== CL 72:6 ==

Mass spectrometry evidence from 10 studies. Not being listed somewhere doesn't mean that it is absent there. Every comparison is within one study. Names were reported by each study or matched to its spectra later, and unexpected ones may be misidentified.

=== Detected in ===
- skeletal muscle (Homo sapiens): 1 study
- heart left ventricle (Homo sapiens): 1 study
- skin fibroblasts (Homo sapiens): 1 study
- esophageal squamous cell carcinoma cells (Homo sapiens): 1 study
- gastrocnemius muscle (Mus musculus): 1 study
- C2C12 cells (Mus musculus): 1 study
- heart (Mus musculus): 1 study
- inner ear (Mus musculus): 1 study
- brown adipose tissue (Mus musculus): 1 study
- megakaryocytes (Mus musculus): 1 study
- RAW264.7 cells (Mus musculus): 1 study

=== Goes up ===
- megakaryocytes from bone marrow of C57BL/6J mice | day 7 thrombopoietin culture vs freshly isolated day 0 | 5.1× (n=3)

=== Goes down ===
- heart of mice | Taz knockout vs wild type, both on control chow | 4.7× (n=6)
- human skin fibroblasts | Barth syndrome (tafazzin-deficient) vs control fibroblasts | 2.8× (n=3)